# Caecal bile acids in male C57BL/6J mice after 1 day of high-fat diet versus chow

Young male C57BL/6J mice were fed a high-fat diet or standard chow for one day before caecal content was collected. A targeted bile acid panel was quantified by LC-MS/MS. In mice, hyodeoxycholic acid and keto bile acids are products of gut bacterial metabolism.

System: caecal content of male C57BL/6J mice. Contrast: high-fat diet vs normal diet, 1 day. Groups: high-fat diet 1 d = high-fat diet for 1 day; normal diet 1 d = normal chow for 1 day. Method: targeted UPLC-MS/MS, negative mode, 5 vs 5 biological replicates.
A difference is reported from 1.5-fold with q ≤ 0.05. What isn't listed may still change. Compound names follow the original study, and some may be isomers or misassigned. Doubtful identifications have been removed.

Of 23 compounds compared, 3 were higher and 1 lower in “high-fat diet 1 d” than in “normal diet 1 d”.

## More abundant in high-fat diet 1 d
Taurodeoxycholic acid: 4.5-fold, 5/5 agree, q=0.009; Taurocholic acid: 3.9-fold, 5/5 agree, q=0.006.

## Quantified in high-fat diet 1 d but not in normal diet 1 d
Hyodeoxycholic acid: 5/5 replicates.

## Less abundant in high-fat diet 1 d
7-Ketolithocholic acid: 42-fold, 5/5 agree, q=0.002.

Taurodeoxycholic and taurocholic acid are higher on the high-fat diet. Hyodeoxycholic acid was not detected in the chow-fed animals at this time point. 7-ketolithocholic acid is strongly lower after high-fat feeding.